Metabolites in cecal contents of sham-operated male Sprague-Dawley rats

Cecal contents were taken from male Sprague-Dawley rats that served as sham-operated controls in a rat model of ischemic stroke induced by middle cerebral artery occlusion. Sham surgery reproduces the operation without occluding the artery. The rats received saline by oral gavage for 10 days, had surgery on day 7, and were sampled 72 h afterwards. Cecal contents mix host secretions, undigested diet and products of the dense gut microbial community, and were profiled by untargeted reverse-phase LC-MS in positive and negative ion modes.

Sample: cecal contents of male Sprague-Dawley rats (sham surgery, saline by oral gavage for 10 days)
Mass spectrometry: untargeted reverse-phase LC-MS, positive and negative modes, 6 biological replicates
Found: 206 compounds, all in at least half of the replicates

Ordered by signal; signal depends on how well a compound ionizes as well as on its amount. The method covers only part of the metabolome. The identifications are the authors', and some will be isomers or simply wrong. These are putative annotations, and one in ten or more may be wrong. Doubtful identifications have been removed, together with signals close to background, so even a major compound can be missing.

| rank | name |
| --- | --- |
| 1 | LPE 15:0 |
| 2 | Deoxycholic acid |
| 3 | Stercobilin |
| 4 | LPE 16:0 |
| 5 | Xanthine |
| 6 | 3-(3-Hydroxyphenyl)propanoic acid |
| 7 | Hyodeoxycholic acid |
| 8 | Uridine |
| 9 | Pantothenic acid |
| 10 | Hypoxanthine |
| 11 | Deoxyinosine |
| 12 | 3-Oxocholic acid |
| 13 | Trehalose |
| 14 | Isoleucine |
| 15 | LPE 18:1 |
| 16 | Glutamic acid |
| 17 | Salicylic acid |
| 18 | Deoxyguanosine |
| 19 | Taurine |
| 20 | Deoxycarnitine |
| 21 | LPE 18:2 |
| 22 | Azelaic acid |
| 23 | Phenylalanine |
| 24 | Proline |
| 25 | Daidzein |
| 26 | 3-Hydroxy-3-methylglutaric acid |
| 27 | Genistein |
| 28 | Glycitein |
| 29 | Lys-Val |
| 30 | Sphinganine |
| 31 | N-Acetylneuraminic acid |
| 32 | 5-Hydroxyindoleacetic acid |
| 33 | Spermidine |
| 34 | Riboflavin |
| 35 | Citrulline |
| 36 | Deoxyuridine |
| 37 | Dihydroferulic acid |
| 38 | 9,10-DiHOME |
| 39 | Alanine |
| 40 | Malic acid |
| 41 | Val-Ile |
| 42 | Guanosine |
| 43 | 7-Ketolithocholic acid |
| 44 | Guanine |
| 45 | Kynurenic acid |
| 46 | Rhamnose |
| 47 | Leu-Asp |
| 48 | Mevalonic acid |
| 49 | Pipecolic acid |
| 50 | N-Glycolylneuraminic acid |
| 51 | Creatine |
| 52 | Arachidonic acid |
| 53 | Threonine |
| 54 | 9-HODE |
| 55 | Val-Leu |
| 56 | Glycerophosphoethanolamine |
| 57 | N-Acetylhistamine |
| 58 | 12,13-DiHOME |
| 59 | LPC 18:1 |
| 60 | Val-Glu |
| 61 | Aspartic acid |
| 62 | Leu-Ile |
| 63 | Deoxyadenosine |
| 64 | Sorbitol |
| 65 | Enterolactone |
| 66 | 4-Hydroxyphenyllactic acid |
| 67 | Gly-Phe |
| 68 | Xanthurenic acid |
| 69 | Pro-Ile |
| 70 | GABA |
| 71 | Ile-Val |
| 72 | Docosahexaenoic acid |
| 73 | Pyridoxine |
| 74 | Leu-Leu |
| 75 | Ala-Val |
| 76 | Gly-Val |
| 77 | 4-Pyridoxic acid |
| 78 | Gln-Ile |
| 79 | Glu-Val |
| 80 | Glutamine |
| 81 | Dihydrocaffeic acid |
| 82 | 12-Ketodeoxycholic acid |
| 83 | Ala-Ile |
| 84 | Cadaverine |
| 85 | N-Acetylglutamic acid |
| 86 | Ala-Phe |
| 87 | Phe-Ile |
| 88 | Phe-Pro |
| 89 | LPE 17:0 |
| 90 | N-Acetylphenylalanine |
| 91 | Thr-Ile |
| 92 | Gly-Leu |
| 93 | N6,N6,N6-Trimethyllysine |
| 94 | 3-Hydroxyanthranilic acid |
| 95 | Val-Phe |
| 96 | gamma-Glu-Leu |
| 97 | Ser-Ile |
| 98 | CAR 18:0 |
| 99 | Glu-Ile |
| 100 | Ile-Leu |
| 101 | N-Acetyllysine |
| 102 | N-Acetyltyrosine |
| 103 | Cytidine |
| 104 | 2-Oxoadipic acid |
| 105 | Serine |
| 106 | Thr-Leu |
| 107 | Protocatechuic acid |
| 108 | N-Acetylleucine |
| 109 | N-Lactoylleucine |
| 110 | Pro-Phe |
| 111 | N-Acetylvaline |
| 112 | CAR 4:0 |
| 113 | Ala-Leu |
| 114 | N-Acetylaspartic acid |
| 115 | N2-Acetylornithine |
| 116 | Asn-Leu |
| 117 | Lys-Glu |
| 118 | 3,4-Dihydroxyphenylacetic acid |
| 119 | CAR 3:0 |
| 120 | Thr-Phe |
| 121 | N-Lactoylvaline |
| 122 | Cytosine |
| 123 | Indole-3-carboxaldehyde |
| 124 | 4-Hydroxyphenylacetic acid |
| 125 | Adenine |
| 126 | Equol |
| 127 | Leu-Thr |
| 128 | Biotin |
| 129 | Thymidine |
| 130 | Ile-Thr |
| 131 | Deoxycytidine |
| 132 | Palmitoylethanolamide |
| 133 | Asp-Ile |
| 134 | Saccharopine |
| 135 | Ser-Leu |
| 136 | Leu-Ala |
| 137 | p-Cresol sulfate |
| 138 | 4-Acetamidobutanoic acid |
| 139 | trans-4-Hydroxyproline |
| 140 | Gln-Val |
| 141 | Gly-Ile |
| 142 | Arg-Leu |
| 143 | Leu-Arg |
| 144 | Glu-Phe |
| 145 | 5'-Methylthioadenosine |
| 146 | Taurodeoxycholic acid |
| 147 | LPC P-16:0 |
| 148 | Orotic acid |
| 149 | Lys-Leu |
| 150 | Phe-Tyr |
| 151 | Pro-Leu |
| 152 | Muramic acid |
| 153 | Leu-Asn |
| 154 | Ala-Ala |
| 155 | Phe-Val |
| 156 | Xanthosine |
| 157 | N-Acetylmethionine |
| 158 | CAR 2:0 |
| 159 | Pseudouridine |
| 160 | Asp-Leu |
| 161 | Dihydrouracil |
| 162 | Indole-3-propionic acid |
| 163 | meso-2,6-Diaminopimelic acid |
| 164 | Gln-Phe |
| 165 | Phenol sulfate |
| 166 | CAR 12:0 |
| 167 | Phe-Phe |
| 168 | Caffeic acid |
| 169 | Imidazole-4-acetic acid |
| 170 | Asn-Phe |
| 171 | Ile-Trp |
| 172 | Phe-Lys |
| 173 | Phenylacetic acid |
| 174 | N-Acetyltryptophan |
| 175 | Ser-Trp |
| 176 | Citric acid |
| 177 | Leu-Lys |
| 178 | Tyr-Leu |
| 179 | Phe-Met |
| 180 | Asn-Ile |
| 181 | Ornithine |
| 182 | Phenylacetylglycine |
| 183 | AMP |
| 184 | Ala-Met |
| 185 | FMN |
| 186 | 3-Ureidopropionic acid |
| 187 | Spermine |
| 188 | Ferulic acid |
| 189 | LPC 20:3 |
| 190 | Trimethylamine N-oxide |
| 191 | FAD |
| 192 | Methylmalonic acid |
| 193 | Glu-Glu |
| 194 | UMP |
| 195 | CMP |
| 196 | beta-Guanidinopropionic acid |
| 197 | Lys-Gly |
| 198 | CAR 6:0 |
| 199 | N-Lactoyl-phenylalanine |
| 200 | Phenylacetylglutamine |
| 201 | 3-Hydroxyphenylacetic acid |
| 202 | Met-Pro |
| 203 | Indican |
| 204 | 1,3-Diaminopropane |
| 205 | N6-Methyladenosine |
| 206 | CAR 4:0;OH |

Microbially transformed host compounds rank high, including the secondary bile acids deoxycholic and hyodeoxycholic acid and stercobilin, a bacterial breakdown product of bilirubin. The soy isoflavones daidzein, genistein and glycitein probably come from the chow, and the bacterial daidzein metabolite equol is also detected. Many short dipeptides appear, consistent with protein digestion in the gut lumen.